Title: 5alpha-Pregnane-3beta,20alpha-diol disulfate

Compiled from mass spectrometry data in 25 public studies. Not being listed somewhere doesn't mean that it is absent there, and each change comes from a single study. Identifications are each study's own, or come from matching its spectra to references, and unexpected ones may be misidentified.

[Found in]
- blood plasma (Homo sapiens) [14 studies]
- blood serum (Homo sapiens) [6 studies]
- urine (Homo sapiens) [3 studies]
- feces (Homo sapiens) [2 studies]
- colostrum (Homo sapiens) [1 study]
- meconium (Homo sapiens) [1 study]
- cecal contents (Mus musculus) [1 study]

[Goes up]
- antibiotic treatment vs untreated [feces of female C57BL/6J mice]: quantified only in antibiotics (n=8)

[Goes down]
- second vs first sampling time point (about 3 weeks later) [flash-frozen stool of human infants admitted to neonatal intensive care]: 15x (n=16)